== Rabbit plasma metabolites 6 min after intravenous Nitroproston versus saline ==

Plasma was sampled from rabbits 6 minutes after an ear-vein injection of either Nitroproston (0.25 mg/kg) or saline and analysed by untargeted reverse-phase LC-MS. Nitroproston is an experimental drug that joins prostaglandin E2 to a nitric oxide-releasing glyceryl dinitrate fragment, intended for inflammatory airway disease. Compounds were annotated by database matching of mass and fragmentation.

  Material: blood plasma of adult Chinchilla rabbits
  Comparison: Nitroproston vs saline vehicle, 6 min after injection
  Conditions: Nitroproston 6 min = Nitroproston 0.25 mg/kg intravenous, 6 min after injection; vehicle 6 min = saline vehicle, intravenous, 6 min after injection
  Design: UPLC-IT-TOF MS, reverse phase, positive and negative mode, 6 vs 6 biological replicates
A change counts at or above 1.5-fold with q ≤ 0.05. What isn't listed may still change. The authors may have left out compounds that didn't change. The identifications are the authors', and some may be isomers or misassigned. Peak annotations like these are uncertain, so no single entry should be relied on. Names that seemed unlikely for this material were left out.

Of 8 compounds tested, 1 was higher and 5 lower in “Nitroproston 6 min” than in “vehicle 6 min”.

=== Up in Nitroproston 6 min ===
name	fold_change	consistent_replicates
2-Aminoadipic acid	5.6×	6/6

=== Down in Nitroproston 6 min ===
name	fold_change	consistent_replicates
Xanthine	3.7×	6/6
Ursodeoxycholic acid	3.3×	6/6
Phytosphingosine	3.1×	6/6
12-Ketodeoxycholic acid	2.6×	6/6
CAR 18:1	2×	6/6

2-Aminoadipic acid is higher after the drug, whereas xanthine, two bile acids, phytosphingosine and oleoylcarnitine are lower. Names are tentative, and only features preselected as discriminating were reported.